## PE O-38:1

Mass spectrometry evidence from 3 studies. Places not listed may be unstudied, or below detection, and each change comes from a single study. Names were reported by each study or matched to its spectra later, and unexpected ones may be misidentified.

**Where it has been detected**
  young adult (Caenorhabditis elegans) — 1 study
  heart (Mus musculus) — 1 study
  colon contents (Mus musculus) — 1 study
  colon contents (Mus musculus with Trichinella spiralis) — 1 study

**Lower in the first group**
  nicotinamide riboside chow (8 weeks) vs control chow, Taz knockout — heart of mice — 1.5x (n=6)